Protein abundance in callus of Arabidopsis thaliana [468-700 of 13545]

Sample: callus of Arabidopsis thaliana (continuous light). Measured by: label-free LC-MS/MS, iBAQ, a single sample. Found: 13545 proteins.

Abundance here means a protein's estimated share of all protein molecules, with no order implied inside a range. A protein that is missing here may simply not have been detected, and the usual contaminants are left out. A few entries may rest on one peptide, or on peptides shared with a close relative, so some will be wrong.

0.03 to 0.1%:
Oxalate--CoA ligase (AAE3) [Q9SMT7]; 1-aminocyclopropane-1-carboxylate oxidase 2 (ACO2) [Q41931]; Alpha-galactosidase 1 (AGAL1) [Q9FT97]; Alpha-galactosidase 3 (AGAL3) [Q8VXZ7]; Aminoaldehyde dehydrogenase ALDH10A8, chloroplastic (ALDH10A8) [Q9S795]; Methylmalonate-semialdehyde dehydrogenase [acylating], mitochondrial (ALDH6B2) [Q0WM29]; Acetolactate synthase, chloroplastic (ALS) [P17597]; Aminopeptidase M1 (APM1) [Q8VZH2]; Acireductone dioxygenase 1 (ARD1) [O48707]; Aspartate aminotransferase, chloroplastic (ASP5) [P46248].
NAD(P)-binding Rossmann-fold superfamily protein (At1g01800) [AT1G01800]; Uncharacterized protein (At1g02816) [AT1G02816]; Semialdehyde dehydrogenase family protein (At1g14810) [AT1G14810]; Probable phosphoglucomutase, cytoplasmic 1 (At1g23190) [O49299]; Glycine--tRNA ligase, mitochondrial 1 (At1g29880) [O23627]; Putative DNA-binding protein At1g48610 (At1g48610) [Q94AD1]; Coatomer subunit beta'-2 (At1g52360) [Q9C827]; Glutathione S-transferase 3, mitochondrial (At1g65820) [AT1G65820]; Nascent polypeptide-associated complex subunit beta (At1g73230) [Q9CAT7]; Pectinesterase, putative (At1g76160) [AT1G76160].
TRAF-like family protein (At2g04170) [AT2G04170]; NADH dehydrogenase [ubiquinone] 1 alpha subcomplex subunit 9, mitochondrial (At2g20360) [Q9SK66]; Clathrin light chain 1 (At2g20760) [Q9SKU1]; NAD(P)-linked oxidoreductase superfamily protein (At2g21250) [AT2G21250]; K Homology domain-containing protein (At2g25970) [AT2G25970]; At2g27330 (At2g27330) [AT2G27330]; Uncharacterized protein At2g27730, mitochondrial (At2g27730) [Q9ZUX4]; Tropinone reductase homolog At2g30670 (At2g30670) [O49332]; Chaperonin CPN60-like 1, mitochondrial (At2g33210) [Q8L7B5]; Expressed protein (At2g33845) [AT2G33845].
Apoptosis inhibitory protein 5 (API5) (At2g34040) [AT2G34040]; Thioredoxin O1, mitochondrial (At2g35010) [O64764]; Nucleic acid-binding, OB-fold-like protein (At2g40660) [AT2G40660]; Histone deacetylase complex subunit SAP18 (At2g45640) [O64644]; Adenine nucleotide alpha hydrolases-like superfamily protein (At2g47710) [AT2G47710]; Putative 4-hydroxy-4-methyl-2-oxoglutarate aldolase 1 (At3g02770) [Q9M8R9]; Lysine--tRNA ligase, cytoplasmic (At3g11710) [Q9ZPI1]; UspA domain-containing protein (At3g11930) [AT3G11930]; Chaperonin CPN60-like 2, mitochondrial (At3g13860) [Q93ZM7]; Dihydrolipoyllysine-residue acetyltransferase component 2 of pyruvate dehydrogenase complex, mitochondrial (At3g13930) [Q8RWN9].
GDSL esterase/lipase At3g14220 (At3g14220) [Q9LJP2]; AT3g17020/K14A17_14 (At3g17020) [AT3G17020]; Transmembrane emp24 domain-containing protein p24beta3 (At3g22845) [Q9LIL4]; Dienelactone hydrolase domain-containing protein (At3g23600) [AT3G23600]; Alcohol dehydrogenase-like protein (At3g26760) [AT3G26760]; Alcohol dehydrogenase-like protein (At3g26770) [AT3G26770]; AAA-ATPase At3g28510 (At3g28510) [Q9LH84]; Proline--tRNA ligase, cytoplasmic (At3g62120) [Q9M1R2]; Uncharacterized protein At3g62530 (At3g62530) [AT3G62530]; Endoglucanase 17 (At4g02290) [O81416].
Uncharacterized protein (At4g13180) [AT4G13180]; Acetylornithine deacetylase (At4g17830) [Q9C5C4]; FAM10 family protein At4g22670 (At4g22670) [Q93YR3]; Bet v I/Major latex protein domain-containing protein (At4g23670) [AT4G23670]; At4g24340 (At4g24340) [AT4G24340]; Band 7 domain-containing protein (At4g27585) [AT4G27585]; Coatomer subunit beta-1 (At4g31480) [Q9SV21]; Prolyl carboxypeptidase like protein (At4g36195) [AT4G36195]; Tautomerase/MIF superfamily protein (At5g01650) [AT5G01650]; H/ACA ribonucleoprotein complex subunit 2-like protein (At5g08180) [Q9LEY9].
Argininosuccinate lyase, chloroplastic (At5g10920) [Q9LEU8]; Probable alpha-mannosidase At5g13980 (At5g13980) [Q8LPJ3]; Putative 4-hydroxy-4-methyl-2-oxoglutarate aldolase 2 (At5g16450) [Q9FFE0]; Bulb-type lectin domain-containing protein (At5g18470) [AT5G18470]; H/ACA ribonucleoprotein complex subunit 2 (At5g20160) [AT5G20160]; Glutamate--tRNA ligase, cytoplasmic (At5g26710) [O82462]; Berberine bridge enzyme-like 26 (At5g44400) [Q9FKU8]; Uncharacterized protein At5g48480 (At5g48480) [Q9LV66]; AT5G56350; Probable histone H2A.7 (At5g59870) [Q9FJE8].
AT5G60160; Pyruvate kinase (At5g63680) [AT5G63680]; Uncharacterized protein (At5g64250) [AT5G64250]; 2-oxoglutarate dehydrogenase, E1 component (At5g65750) [AT5G65750]; Copper transport protein ATX1 (ATX1) [Q94BT9]; 2-Cys peroxiredoxin BAS1, chloroplastic (BAS1) [Q96291]; Protein BTR1 (BTR1) [Q9LZ82]; Cinnamyl alcohol dehydrogenase 5 (CAD5) [O49482]; Calmodulin-6 (CAM6) [Q03509]; Carbamoyl phosphate synthase small chain, chloroplastic (CARA) [Q9LVW7].
Cathepsin B-like protease 3 (CATHB3) [Q94K85]; T-complex protein 1 subunit alpha (CCT1) [P28769]; T-complex protein 1 subunit epsilon (CCT5) [O04450]; Probable calcium-binding protein CML27 (CML27) [Q9LE22]; Calnexin homolog 1 (CNX1) [P29402]; Cytochrome c oxidase subunit 6b-1 (COX6B-1) [Q9S7L9]; Calcium-dependent protein kinase 3 (CPK3) [Q42479]; 20 kDa chaperonin, chloroplastic (CPN20) [O65282]; Chaperonin 60 subunit alpha 1, chloroplastic (CPN60A1) [P21238]; Calreticulin-1 (CRT1) [O04151].
Superoxide dismutase [Cu-Zn] 1 (CSD1) [P24704]; Cold shock domain-containing protein 4 (CSP4) [Q38896]; Citrate synthase 4, mitochondrial (CSY4) [P20115]; Cytochrome c1 1, heme protein, mitochondrial (CYC1-1) [Q9LK29]; Cyanate hydratase (CYN) [O22683]; Peptidyl-prolyl cis-trans isomerase CYP19-4 (CYP19-4) [Q8LDP4]; Dihydroxy-acid dehydratase, chloroplastic (DHAD) [Q9LIR4]; Dirigent protein 7 (DIR7) [Q9LID5]; Protein DJ-1 homolog B (DJ1B) [Q9MAH3]; DJ-1 protein homolog E (DJ1E) [Q9ZV19].
EG45-like domain containing protein 2 (EGC2) [Q9ZV52]; Chorismate synthase, chloroplastic (EMB1144) [P57720]; NADH dehydrogenase [ubiquinone] iron-sulfur protein 1, mitochondrial (EMB1467) [Q9FGI6]; Bifunctional 3-dehydroquinate dehydratase/shikimate dehydrogenase, chloroplastic (EMB3004) [Q9SQT8]; Early nodulin-like protein 14 (ENODL14) [Q9SK27]; Protein EXORDIUM-like 2 (EXL2) [Q9FE06]; Formate dehydrogenase, chloroplastic/mitochondrial (FDH1) [Q9S7E4]; Ferritin-3, chloroplastic (FER3) [Q9LYN2]; Peptidyl-prolyl cis-trans isomerase FKBP62 (FKBP62) [Q38931]; Fasciclin-like arabinogalactan protein 7 (FLA7) [Q9SJ81].
Bifunctional protein FolD 2 (FOLD2) [Q9LHH7]; Glutamate decarboxylase 1 (GAD1) [Q42521]; Gamma carbonic anhydrase 3, mitochondrial (GAMMACA3) [Q94AU7]; Guanosine nucleotide diphosphate dissociation inhibitor 2 (GDI2) [O24653]; Indole-3-acetic acid-amido synthetase GH3.3 (GH3.3) [O22190]; Indole-3-acetic acid-amido synthetase GH3.6 (GH3.6) [Q9LSQ4]; Glutamine synthetase cytosolic isozyme 1-2 (GLN1-2) [Q8LCE1]; Glycerol kinase (GLPK) [Q9M8L4]; 14-3-3-like protein GF14 psi (GRF3) [P42644]; 14-3-3-like protein GF14 nu (GRF7) [Q96300].
Glutaredoxin-C4 (GRXC4) [Q8LFQ6]; Glutathione S-transferase F6 (GSTF6) [P42760]; Glutathione S-transferase U13 (GSTU13) [Q9FUS6]; 2-hydroxyacyl-CoA lyase (HACL) [Q9LF46]; Histone deacetylase HDT1 (HDT1) [Q9FVE6]; Histone deacetylase HDT2 (HDT2) [Q56WH4]; Dehydrin HIRD11 (HIRD11) [Q9SLJ2]; Heat shock 70 kDa protein 6, chloroplastic (HSP70-6) [Q9STW6]; Heat shock protein 90-6, mitochondrial (HSP90-6) [F4JFN3]; Aspartate--tRNA ligase 2, cytoplasmic (IBI1) [Q9M084].
Isocitrate lyase (ICL) [P28297]; 3-isopropylmalate dehydrogenase 2, chloroplastic (IMDH2) [P93832]; Jacalin-related lectin 16 (JAL16) [O80735]; Jacalin-related lectin 46 (JAL46) [Q9LTA8]; Long chain acyl-CoA synthetase 4 (LACS4) [Q9T0A0]; Chlorophyll a-b binding protein CP29.2, chloroplastic (LHCB4.2) [Q9XF88]; Leucine aminopeptidase (LKHA4) [Q9FY49]; Leucine-rich repeat extensin-like protein 5 (LRX5) [Q9SN46]; Non-specific lipid-transfer protein 3 (LTP3) [Q9LLR7]; LysM domain-containing GPI-anchored protein 1 (LYM1) [Q93ZH0].
Methyl-CpG-binding domain-containing protein 10 (MBD10) [Q9XI36]; Monodehydroascorbate reductase 2 (MDAR2) [Q93WJ8]; Peroxisomal fatty acid beta-oxidation multifunctional protein MFP2 (MFP2) [Q9ZPI5]; Methionine gamma-lyase (MGL) [Q9SGU9]; Mitochondrial pyruvate carrier 4 (MPC4) [O49636]; Cytochrome b (MT-CYB) [P42792]; NADH dehydrogenase [ubiquinone] iron-sulfur protein 2 (NAD7) [P93306]; Nitrilase 3 (NIT3) [P46010]; Probable nucleolar protein 5-1 (NOP5-1) [O04658]; NAP1-related protein 1 (NRP1) [Q9CA59].
Nuclear transport factor 2A (NTF2A) [Q9FZK4]; Nuclear transport factor 2B (NTF2B) [Q9C7F5]; Nucleolin 1 (NUCL1) [Q9FVQ1]; Cysteine synthase, chloroplastic/chromoplastic (OASB) [P47999]; Outer envelope pore protein 16-3, chloroplastic/mitochondrial (OEP163) [O48528]; Dolichyl-diphosphooligosaccharide--protein glycosyltransferase 48 kDa subunit (OST48) [Q944K2]; Ornithine transcarbamylase, chloroplastic (OTC) [O50039]; Proteasome subunit alpha type-6-A (PAA1) [O81146]; Polyadenylate-binding protein 2 (PAB2) [P42731]; Polyadenylate-binding protein 8 (PAB8) [Q9FXA2].
Proteasome subunit beta type-7-A (PBB1) [O23710]; Proteasome subunit beta type-3-A (PBC1) [Q9XI05]; Pyruvate decarboxylase 2 (PDC2) [Q9FFT4]; Protein disulfide isomerase-like 1-2 (PDIL1-2) [Q9SRG3]; Pyridoxal 5'-phosphate synthase subunit PDX1.3 (PDX13) [Q8L940]; Peroxidase 38 (PER38) [Q9LDA4]; Peroxidase 57 (PER57) [Q43729]; Peroxidase 69 (PER69) [Q96511]; ATP-dependent 6-phosphofructokinase 3 (PFK3) [Q94AA4]; 2,3-bisphosphoglycerate-independent phosphoglycerate mutase 1 (PGM1) [O04499].
Prohibitin-1, mitochondrial (PHB1) [O49460]; Prohibitin-6, mitochondrial (PHB6) [Q9SIL6]; Plastidial pyruvate kinase 2 (PKP2) [Q9FLW9]; Serine/threonine-protein phosphatase PP2A-4 catalytic subunit (PP2A4) [P48578]; Soluble inorganic pyrophosphatase 2 (PPA2) [P21216]; Profilin-1 (PRF1) [Q42449]; Pre-mRNA-processing factor 19 homolog 2 (PRP19B) [O22785]; Peroxiredoxin-2E, chloroplastic (PRXIIE) [Q949U7]; Cytochrome b-c1 complex subunit 7-1, mitochondrial (QCR7-1) [Q9SUU5]; Cytochrome b-c1 complex subunit 9, mitochondrial (QCR9) [Q9LXJ2].
Ras-related protein RABC1 (RABC1) [O23657]; Ras-related protein RABG3f (RABG3F) [Q9LS94]; Ras-related protein RABH1b (RABH1B) [O80501]; Small ribosomal subunit protein RACK1x (RACK1C) [Q9LV28]; Ubiquitin receptor RAD23d (RAD23D) [Q84L30]; Glycine-rich RNA-binding protein 5, mitochondrial (RBG5) [Q9C909]; Polyadenylate-binding protein RBP45A (RBP45A) [Q9FPJ8]; Polyadenylate-binding protein RBP45B (RBP45B) [Q9SAB3]; Ferredoxin--NADP reductase, root isozyme 1, chloroplastic (RFNR1) [Q9M0V6]; DEAD-box ATP-dependent RNA helicase 11 (RH11) [Q8LA13].
Reactive Intermediate Deaminase A, chloroplastic (RIDA) [Q94JQ4]; Large ribosomal subunit protein eL24y (RPL24B) [P38666]; Large ribosomal subunit protein eL27x (RPL27C) [P51419]; Large ribosomal subunit protein eL34z (RPL34A) [Q42351]; Large ribosomal subunit protein eL33z (RPL35AB) [Q9FZH0]; Large ribosomal subunit protein eL36z (RPL36A) [O80929]; Large ribosomal subunit protein uL30x (RPL7C) [P60039]; 26S proteasome non-ATPase regulatory subunit 4 homolog (RPN10) [P55034]; 26S proteasome non-ATPase regulatory subunit 2 homolog A (RPN1A) [Q9SIV2]; Dolichyl-diphosphooligosaccharide--protein glycosyltransferase subunit 2 (RPN2) [Q93Z16].
26S proteasome non-ATPase regulatory subunit 1 homolog A (RPN2A) [O48844]; 26S proteasome non-ATPase regulatory subunit 3 homolog A (RPN3A) [Q9LNU4]; 26S proteasome non-ATPase regulatory subunit 11 homolog (RPN6) [Q9LP45]; Small ribosomal subunit protein eS10y (RPS10B) [Q9FFS8]; Small ribosomal subunit protein uS9x (RPS16C) [Q42340]; Small ribosomal subunit protein uS10y (RPS20B) [Q9STY6]; Small ribosomal subunit protein eS1z (RPS3AA) [Q9CAV0]; 26S proteasome regulatory subunit 6B homolog (RPT3) [Q9SEI4]; 26S proteasome regulatory subunit 10B homolog A (RPT4A) [Q9SEI3]; 26S proteasome regulatory subunit 6A homolog B (RPT5B) [O04019].
Serine/arginine-rich splicing factor RSZ22 (RSZ22) [O81126]; Small COPII coat GTPase SAR1A (SAR1A) [O04834]; Subtilisin-like protease SBT1.7 (SBT1.7) [O65351]; Subtilisin-like protease SBT1.8 (SBT1.8) [Q9ZUF6]; Serine carboxypeptidase-like 49 (SCPL49) [P32826]; Short-chain dehydrogenase reductase 3a (SDR3a) [O80713]; Short-chain dehydrogenase/reductase SDRA (SDRA) [Q9S9W2]; Serine hydroxymethyltransferase 3, chloroplastic (SHM3) [Q94JQ3]; sks17 [AT5G66920]; Small nuclear ribonucleoprotein SmD1a (SMD1A) [Q9SSF1].
3-isopropylmalate dehydratase small subunit 1 (SSU1) [Q9ZW85]; Asparagine--tRNA ligase, cytoplasmic 1 (SYNC1) [Q9SW96]; Threonine--tRNA ligase, mitochondrial 1 (THRRS) [O04630]; Eukaryotic translation initiation factor 3 subunit F (TIF3F1) [O04202]; Tripeptidyl-peptidase 2 (TPP2) [F4JVN6]; Ribonuclease TUDOR 1 (TSN1) [Q8VZG7]; Ubiquitin-conjugating enzyme E2 variant 1C (UEV1C) [Q9SJ44]; UDP-glucose 6-dehydrogenase 2 (UGD2) [Q9LIA8]; UTP--glucose-1-phosphate uridylyltransferase 1 (UGP1) [P57751]; Mitochondrial outer membrane protein porin 4 (VDAC4) [Q9FKM2].
V-type proton ATPase subunit C (VHA-C) [Q9SDS7]; Acetylornithine aminotransferase, chloroplastic/mitochondrial (WIN1) [Q9M8M7]; RNA-binding protein Y14 (Y14) [F4I9J7].